# Histidine supplementation of bovine mammary epithelial cells deprived of essential amino acids

Primary bovine mammary epithelial cells were serum-starved overnight and then cultured for 6 hours in DMEM-F12 lacking all essential amino acids, either alone or with histidine restored to its normal medium concentration of 0.15 mM. Intracellular amino acids were measured by targeted LC-MS/MS.

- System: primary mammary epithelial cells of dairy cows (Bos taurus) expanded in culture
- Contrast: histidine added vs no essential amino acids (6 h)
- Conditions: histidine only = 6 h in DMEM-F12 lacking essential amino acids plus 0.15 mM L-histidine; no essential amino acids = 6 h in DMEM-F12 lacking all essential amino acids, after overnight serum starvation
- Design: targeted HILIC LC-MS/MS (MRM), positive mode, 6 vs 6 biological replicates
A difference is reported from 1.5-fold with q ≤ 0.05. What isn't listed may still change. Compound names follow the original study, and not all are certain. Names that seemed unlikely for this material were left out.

Of 21 compounds tested, 1 was higher and none lower in “histidine only” than in “no essential amino acids”.

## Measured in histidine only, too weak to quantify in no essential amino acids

| Name | Replicates detected |
| --- | --- |
| Histidine | 6/6 |

Histidine is detected in cells given histidine and not detected in those deprived of it.